# Metabolites detected in whole adult female Anopheles coluzzii after a Plasmodium falciparum-infected blood meal

Adult female Anopheles coluzzii mosquitoes were injected with an antagomir against the microRNA miR-276-5p or a scrambled control, then fed blood containing Plasmodium falciparum gametocytes. Whole females were frozen at 10, 38 and 48 hours after feeding and profiled by GC-MS and LC-MS. Across this window the blood meal is digested and its nutrients are channelled into egg development. miR-276 normally damps branched-chain amino acid catabolism late in the cycle by repressing branched-chain amino acid transferase. This page lists compounds identified across all conditions together.

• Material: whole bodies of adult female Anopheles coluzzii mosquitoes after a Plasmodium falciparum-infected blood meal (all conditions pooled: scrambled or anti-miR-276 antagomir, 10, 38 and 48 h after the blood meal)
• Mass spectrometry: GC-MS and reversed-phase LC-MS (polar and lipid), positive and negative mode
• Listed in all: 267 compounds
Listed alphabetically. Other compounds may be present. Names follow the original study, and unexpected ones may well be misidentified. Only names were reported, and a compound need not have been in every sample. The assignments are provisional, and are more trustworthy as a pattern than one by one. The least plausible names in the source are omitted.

1-Methylhistidine; 2-Aminoadipic acid; 2-Aminobutyric acid; 3-Aminoisobutyric acid; 3-Carboxypropyl trimethylammonium; 3-Hydroxybutyric acid; 3-Ureidopropionic acid; 5-Aminopentanoic acid; 5-Methylcytosine; Acetylcholine; Agmatine; Ala-Asp; Ala-Gln.
Ala-Glu; Ala-Gly; Ala-His; Ala-Ile; Ala-Leu; Ala-Lys; Arg-Asn; Arg-Gly; Argininosuccinic acid; Asn-Arg; Asn-His; Asn-Leu; Asn-Lys.
Asn-Thr; Asn-Trp; Asn-Val; Asp-Leu; Asp-Met; Asp-Trp; Asp-Val; Asparagine; Aspartic acid; Azelaic acid; beta-Alanyllysine; Betaine; Cadaverine.
CAR 16:0; CAR 8:0; Carbamoylaspartic acid; Carnitine; Carnosine; CDP-ethanolamine; Cer 14:1;O2/20:0; Cer 14:1;O2/22:0; cis-Aconitic acid; Citric acid; Creatine; Creatinine; Cystathionine.
Dihydroorotic acid; Dimethylglycine; EPA; Ergothioneine; FA 18:2; FA 18:3; FA 20:2; FA 22:1; Fructose 1-phosphate; Fructose 6-phosphate; Galactitol; Galactose 1-phosphate; Gln-His.
Gln-Thr; Glu-Ala; Glu-Gln; Glu-Ile; Glu-Leu; Glu-Ser; Glu-Thr; Glu-Tyr; Glucaric acid; Glucose 1-phosphate; Glucose 6-phosphate; Glutamine; Gly-Ala.
Gly-Arg; Gly-His; Gly-Thr; Gly-Val; Glycine; Glycocholic acid; Glycodeoxycholic acid; His-Ala; His-Asn; His-Glu; His-His; His-Lys or Lys-His; Histamine.
Homoserine; Ile-Ala; Ile-Asn; Ile-His; Ile-Ser; Ile-Thr; Ile-Trp; Kynurenine; Leu-Ala; Leu-Asn; Leu-Glu; Leu-Gly; Leu-His.
Leu-Val; Leucine; LPC 16:0; Lys-Asn; Lys-Glu; Lys-Gly; Lys-Lys; Lys-Ser; Lys-Thr; Lysine; Maltose; Mannose 1-phosphate; Met-Phe.
Methionine sulfoxide; myo-Inositol 2-phosphate; N-Acetylaspartic acid; N-Acetylglutamic acid; N6,N6,N6-Trimethyllysine; Pantothenic acid; PC 30:1; PC 32:1; PC 32:2; PC 33:2; PC 34:1; PC 34:2; PC 34:3.
PC 34:4; PC 36:2; PC 36:3; PC 36:4; PC 36:5; PC 36:6; PC 38:2; PC 38:5; PC 38:6; PC 40:5; PE 30:1; PE 32:2; PE 34:2.
PE 34:3; PE 34:4; PE 36:1; PE 36:2; PE 36:3; PE 36:4; PE 36:5; PE 36:6; PE 38:2; PE 38:5; PE 38:6; PG 32:0; Phe-Asp.
Phosphoserine; PI 32:1; PI 32:2; PI 34:2; PI 34:3; PI 36:1; PI 36:3; PI 36:4; PI 38:4; PI 38:5; Pipecolic acid; Porphobilinogen; Pro-Gln.
Pro-His; Pro-Ile; Pro-Met; Pro-Phe; Pro-Ser; Pro-Trp; Pro-Val; Putrescine; Pyroglutamic acid; Riboflavin; Ser-Ala; Ser-Gln; Ser-Ile.
Ser-Leu; Ser-Lys; Ser-Pro; Serine; SM 34:0; SM 34:1; SM 34:2; SM 36:2; SM 42:1; SM 42:2; Sphingosine; Sucrose; TG 44:0.
TG 44:1; TG 45:1; TG 46:0; TG 46:2; TG 47:0; TG 47:1; TG 47:2; TG 48:5; TG 49:1; TG 49:2; TG 49:3; TG 50:4; TG 51:1.
TG 51:2; TG 51:3; TG 51:4; TG 52:1; TG 52:2; TG 52:3; TG 52:4; TG 52:5; TG 53:0; TG 53:1; TG 53:2; TG 53:3; TG 53:5.
TG 54:0; TG 54:1; TG 54:2; TG 54:3; TG 54:4; TG 54:6; TG 55:2; TG 55:3; TG 56:1; TG 56:2; TG 56:3; TG 56:6; TG 56:7.
TG 56:8; TG 57:2; TG 57:3; TG 58:1; TG 58:2; TG 58:3; TG 58:4; TG 58:6; TG 59:2; TG 59:3; TG 60:1; TG 60:2; TG 60:3.
TG 60:4; Thr-Asn; Thr-Gln; Thr-Gly; Thr-Lys; Thr-Thr; Thr-Val; Threonine; Trehalose; Trp-Gly; Tyrosine; UDP; Uric acid.
Val-Arg; Val-Asp; Val-Glu; Val-Ile; Val-Lys; Val-Thr; Valine.

Dipeptides and triacylglycerols make up much of the list, alongside phosphatidylcholines, phosphatidylethanolamines, phosphatidylinositols and the insect blood sugar trehalose. Because whole bodies were sampled, the gut still held ingested human blood at the earlier times, so compounds such as sphingomyelins and glycine-conjugated bile acids may come from the meal rather than from the mosquito.